Small molecules in serum of healthy male Wistar rats (negative-ion LC-MS)

Serum was drawn from the abdominal aorta of untreated male Wistar rats that served as controls in a study of lung injury caused by intratracheal lipopolysaccharide (LPS). Metabolites were extracted with methanol and acetonitrile and profiled by untargeted reversed-phase LC-MS/MS in negative-ion mode, where acids, fatty acids and sulfated compounds ionize well.

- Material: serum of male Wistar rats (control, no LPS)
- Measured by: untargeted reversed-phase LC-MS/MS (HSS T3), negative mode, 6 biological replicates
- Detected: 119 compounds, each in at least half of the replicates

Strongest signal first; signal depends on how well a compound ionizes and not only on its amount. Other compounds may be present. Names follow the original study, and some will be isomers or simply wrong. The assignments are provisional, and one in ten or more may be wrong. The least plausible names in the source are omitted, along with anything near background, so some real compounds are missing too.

{"Rank": 1, "Metabolite": "FA 18:2", "Found in": "6/6"}
{"Rank": 2, "Metabolite": "Lactic acid", "Found in": "6/6"}
{"Rank": 3, "Metabolite": "Indoxyl sulfate", "Found in": "6/6"}
{"Rank": 4, "Metabolite": "FA 16:1", "Found in": "6/6"}
{"Rank": 5, "Metabolite": "Tryptophan", "Found in": "6/6"}
{"Rank": 6, "Metabolite": "FA 18:1", "Found in": "6/6"}
{"Rank": 7, "Metabolite": "Ketoleucine", "Found in": "6/6"}
{"Rank": 8, "Metabolite": "Palmitic acid", "Found in": "6/6"}
{"Rank": 9, "Metabolite": "Indole-3-propionic acid", "Found in": "6/6"}
{"Rank": 10, "Metabolite": "3-Methyl-2-oxobutanoic acid", "Found in": "6/6"}
{"Rank": 11, "Metabolite": "Uric acid", "Found in": "6/6"}
{"Rank": 12, "Metabolite": "Phenylacetylglycine", "Found in": "6/6"}
{"Rank": 13, "Metabolite": "Hyodeoxycholic acid", "Found in": "6/6"}
{"Rank": 14, "Metabolite": "Isoleucine", "Found in": "6/6"}
{"Rank": 15, "Metabolite": "Hippuric acid", "Found in": "6/6"}
{"Rank": 16, "Metabolite": "Tyrosine", "Found in": "6/6"}
{"Rank": 17, "Metabolite": "FA 22:5", "Found in": "6/6"}
{"Rank": 18, "Metabolite": "Citric acid", "Found in": "6/6"}
{"Rank": 19, "Metabolite": "Cholic acid", "Found in": "6/6"}
{"Rank": 20, "Metabolite": "Leucine", "Found in": "6/6"}
{"Rank": 21, "Metabolite": "Creatinine", "Found in": "6/6"}
{"Rank": 22, "Metabolite": "Alanine", "Found in": "6/6"}
{"Rank": 23, "Metabolite": "Proline", "Found in": "6/6"}
{"Rank": 24, "Metabolite": "FA 20:4", "Found in": "6/6"}
{"Rank": 25, "Metabolite": "3-Hydroxyoctanoic acid", "Found in": "6/6"}
{"Rank": 26, "Metabolite": "3-Hydroxy-3-methylglutaric acid", "Found in": "6/6"}
{"Rank": 27, "Metabolite": "3-Hydroxydecanoic acid", "Found in": "6/6"}
{"Rank": 28, "Metabolite": "Orotic acid", "Found in": "6/6"}
{"Rank": 29, "Metabolite": "Glutamine", "Found in": "6/6"}
{"Rank": 30, "Metabolite": "12,13-DiHOME", "Found in": "6/6"}
{"Rank": 31, "Metabolite": "Glycocholic acid", "Found in": "6/6"}
{"Rank": 32, "Metabolite": "LPE 16:0", "Found in": "6/6"}
{"Rank": 33, "Metabolite": "Pyruvic acid", "Found in": "6/6"}
{"Rank": 34, "Metabolite": "Suberic acid", "Found in": "6/6"}
{"Rank": 35, "Metabolite": "Tauro-beta-muricholic acid", "Found in": "6/6"}
{"Rank": 36, "Metabolite": "Isovalerylglycine", "Found in": "6/6"}
{"Rank": 37, "Metabolite": "LPC 18:2", "Found in": "6/6"}
{"Rank": 38, "Metabolite": "PC 18:1_18:1", "Found in": "6/6"}
{"Rank": 39, "Metabolite": "Hexadecanedioic acid", "Found in": "6/6"}
{"Rank": 40, "Metabolite": "Methionine", "Found in": "6/6"}
{"Rank": 41, "Metabolite": "LPE 20:4", "Found in": "6/6"}
{"Rank": 42, "Metabolite": "Taurocholic acid", "Found in": "6/6"}
{"Rank": 43, "Metabolite": "Azelaic acid", "Found in": "6/6"}
{"Rank": 44, "Metabolite": "LPA 20:4", "Found in": "6/6"}
{"Rank": 45, "Metabolite": "LPC 16:0", "Found in": "6/6"}
{"Rank": 46, "Metabolite": "Taurine", "Found in": "6/6"}
{"Rank": 47, "Metabolite": "Methylmalonic acid", "Found in": "6/6"}
{"Rank": 48, "Metabolite": "PC 16:0_18:2", "Found in": "6/6"}
{"Rank": 49, "Metabolite": "Pentadecanoic acid", "Found in": "6/6"}
{"Rank": 50, "Metabolite": "Hydroxyphenyllactic acid", "Found in": "6/6"}
{"Rank": 51, "Metabolite": "Allantoin", "Found in": "6/6"}
{"Rank": 52, "Metabolite": "7-Ketodeoxycholic acid", "Found in": "6/6"}
{"Rank": 53, "Metabolite": "Hexanoylglycine", "Found in": "6/6"}
{"Rank": 54, "Metabolite": "Isocitric acid", "Found in": "6/6"}
{"Rank": 55, "Metabolite": "2-Oxobutanoic acid", "Found in": "6/6"}
{"Rank": 56, "Metabolite": "Hypotaurine", "Found in": "6/6"}
{"Rank": 57, "Metabolite": "PI 18:1_20:4", "Found in": "6/6"}
{"Rank": 58, "Metabolite": "Adipic acid", "Found in": "6/6"}
{"Rank": 59, "Metabolite": "N-Acetylleucine", "Found in": "6/6"}
{"Rank": 60, "Metabolite": "Lysine", "Found in": "6/6"}
{"Rank": 61, "Metabolite": "Uracil", "Found in": "6/6"}
{"Rank": 62, "Metabolite": "Adrenic acid", "Found in": "6/6"}
{"Rank": 63, "Metabolite": "Threonine", "Found in": "6/6"}
{"Rank": 64, "Metabolite": "Tetradecanedioic acid", "Found in": "6/6"}
{"Rank": 65, "Metabolite": "3-Hydroxyisovaleric acid", "Found in": "6/6"}
{"Rank": 66, "Metabolite": "Pyroglutamic acid", "Found in": "6/6"}
{"Rank": 67, "Metabolite": "3-Hydroxydodecanoic acid", "Found in": "6/6"}
{"Rank": 68, "Metabolite": "Pantothenic acid", "Found in": "6/6"}
{"Rank": 69, "Metabolite": "Kynurenine", "Found in": "6/6"}
{"Rank": 70, "Metabolite": "LPC 14:0", "Found in": "6/6"}
{"Rank": 71, "Metabolite": "LPI 20:4", "Found in": "6/6"}
{"Rank": 72, "Metabolite": "N-Acetylphenylalanine", "Found in": "6/6"}
{"Rank": 73, "Metabolite": "LPE 18:2", "Found in": "6/6"}
{"Rank": 74, "Metabolite": "Uridine", "Found in": "6/6"}
{"Rank": 75, "Metabolite": "N-Acetylvaline", "Found in": "6/6"}
{"Rank": 76, "Metabolite": "Acetylglycine", "Found in": "6/6"}
{"Rank": 77, "Metabolite": "3-Hydroxymyristic acid", "Found in": "6/6"}
{"Rank": 78, "Metabolite": "LPE 18:1", "Found in": "6/6"}
{"Rank": 79, "Metabolite": "Glyceric acid", "Found in": "6/6"}
{"Rank": 80, "Metabolite": "2-Hydroxyisobutyric acid", "Found in": "6/6"}
{"Rank": 81, "Metabolite": "Cys-Gly", "Found in": "6/6"}
{"Rank": 82, "Metabolite": "4-Hydroxycinnamic acid", "Found in": "6/6"}
{"Rank": 83, "Metabolite": "Succinic acid", "Found in": "6/6"}
{"Rank": 84, "Metabolite": "2-Oxoglutaric acid", "Found in": "6/6"}
{"Rank": 85, "Metabolite": "Glycolic acid", "Found in": "6/6"}
{"Rank": 86, "Metabolite": "Glutamic acid", "Found in": "6/6"}
{"Rank": 87, "Metabolite": "Dihydroferulic acid", "Found in": "6/6"}
{"Rank": 88, "Metabolite": "PI 16:0_18:1", "Found in": "6/6"}
{"Rank": 89, "Metabolite": "Histidine", "Found in": "6/6"}
{"Rank": 90, "Metabolite": "Gluconic acid", "Found in": "6/6"}
{"Rank": 91, "Metabolite": "Dimethylglycine", "Found in": "6/6"}
{"Rank": 92, "Metabolite": "Capryloylglycine", "Found in": "6/6"}
{"Rank": 93, "Metabolite": "Indole-3-carboxaldehyde", "Found in": "6/6"}
{"Rank": 94, "Metabolite": "Thymidine", "Found in": "6/6"}
{"Rank": 95, "Metabolite": "N-Acetyltryptophan", "Found in": "6/6"}
{"Rank": 96, "Metabolite": "Hydrocinnamic acid", "Found in": "6/6"}
{"Rank": 97, "Metabolite": "Cinnamoylglycine", "Found in": "6/6"}
{"Rank": 98, "Metabolite": "Phenylalanine", "Found in": "6/6"}
{"Rank": 99, "Metabolite": "Undecanedioic acid", "Found in": "6/6"}
{"Rank": 100, "Metabolite": "Adenine", "Found in": "6/6"}
{"Rank": 101, "Metabolite": "Phenol sulfate", "Found in": "6/6"}
{"Rank": 102, "Metabolite": "Indole-3-carboxylic acid", "Found in": "6/6"}
{"Rank": 103, "Metabolite": "Serine", "Found in": "6/6"}
{"Rank": 104, "Metabolite": "PC 16:0_20:4", "Found in": "3/6"}
{"Rank": 105, "Metabolite": "Isovaleric acid", "Found in": "6/6"}
{"Rank": 106, "Metabolite": "PC 16:0_22:6", "Found in": "3/6"}
{"Rank": 107, "Metabolite": "Malic acid", "Found in": "6/6"}
{"Rank": 108, "Metabolite": "Aspartic acid", "Found in": "6/6"}
{"Rank": 109, "Metabolite": "Tyr-Leu", "Found in": "6/6"}
{"Rank": 110, "Metabolite": "PC 18:0_22:6", "Found in": "6/6"}
{"Rank": 111, "Metabolite": "p-Cresol sulfate", "Found in": "6/6"}
{"Rank": 112, "Metabolite": "PE 18:0_18:2", "Found in": "6/6"}
{"Rank": 113, "Metabolite": "LPC 18:1", "Found in": "6/6"}
{"Rank": 114, "Metabolite": "LPE 16:1", "Found in": "6/6"}
{"Rank": 115, "Metabolite": "PE 18:0_20:4", "Found in": "6/6"}
{"Rank": 116, "Metabolite": "PE 16:0_18:2", "Found in": "6/6"}
{"Rank": 117, "Metabolite": "PE 18:0_22:6", "Found in": "6/6"}
{"Rank": 118, "Metabolite": "S1P", "Found in": "6/6"}
{"Rank": 119, "Metabolite": "Deoxyuridine", "Found in": "5/6"}

The top of the list is free fatty acids (linoleic, palmitoleic, oleic, palmitic), lactate, and the gut-microbial tryptophan products indoxyl sulfate and indole-3-propionic acid. Branched-chain keto acids such as ketoleucine and 3-methyl-2-oxobutanoate rank high, well above leucine and isoleucine. Several bile acids are detected, including the rodent-type tauro-beta-muricholic acid and hyodeoxycholic acid.